Metabolites of Paris forrestii rhizome (negative ion mode)

Paris forrestii is a Paris species whose rhizome, like that of other members of the genus, accumulates polyphyllins. These are steroidal saponins used medicinally in China. Rhizomes of 7-year-old plants were freeze-dried, extracted in aqueous methanol and analysed by targeted LC-MS/MS in negative ion mode.

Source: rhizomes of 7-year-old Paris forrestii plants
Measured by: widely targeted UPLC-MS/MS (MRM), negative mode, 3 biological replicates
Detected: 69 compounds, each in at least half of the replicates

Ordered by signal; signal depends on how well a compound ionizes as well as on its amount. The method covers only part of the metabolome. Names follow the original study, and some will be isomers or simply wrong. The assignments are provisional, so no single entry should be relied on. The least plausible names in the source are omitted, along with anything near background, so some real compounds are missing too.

Parisaponin I
Gluconic acid
Citric acid
Fumaric acid (tentative)
Linolenic acid (tentative)
Citramalic acid
Uracil
Isocitric acid
Succinic acid (tentative)
Orotic acid
Dioscin
UDP-xylose
Galactose (tentative)
Galactinol
Mannose (tentative)
Fructose (tentative)
Glucose (tentative)
Azelaic acid
Phosphoenolpyruvic acid
Raffinose (tentative)
Maltose (tentative)
Pantothenic acid (tentative)
2-Isopropylmalic acid
Threonic acid
Trehalose (tentative)
2-Oxoglutaric acid
Malonic acid
Sucrose (tentative)
Galacturonic acid (tentative)
Glucose 6-phosphate (tentative)
1-O-Feruloyl-glucose (tentative)
4-Hydroxybenzoic acid
Glycerophosphoinositol
Arachidic acid
4-Hydroxybenzaldehyde
1-O-p-Coumaroyl-glucose (tentative)
N-Acetylglutamic acid
MGMG 18:2
Arabinose (tentative)
ADP
Phe-Val
Chlorogenic acid (tentative)
Glucuronic acid (tentative)
Lauric acid
Ferulic acid (tentative)
Glutathione disulfide
Pyroglutamic acid (tentative)
Glyceric acid
UDP
Fructose 1,6-bisphosphate
Phosphoethanolamine
Protocatechuic acid (tentative)
9-HODE (tentative)
GDP-mannose
3-Dehydroshikimic acid
UMP
13-HODE (tentative)
Alanine
FA 16:1 (tentative)
Pennogenin 3-O-rhamnosyl-(1->4)-rhamnosyl-(1->2)-glucoside
Caffeic acid
Sinapic acid
12,13-DiHOME
Allantoin
Xanthosine
9,10,13-TriHOME
Cysteine
Dehydroascorbic acid
Uridine

Parisaponin I, a steroidal saponin, gives by far the strongest signal. Below it come central-metabolism organic acids such as gluconic, citric and fumaric acids, and the diosgenin glycoside dioscin is also among the leading compounds. Because ionization efficiency differs between compound classes, these ranks are not amounts.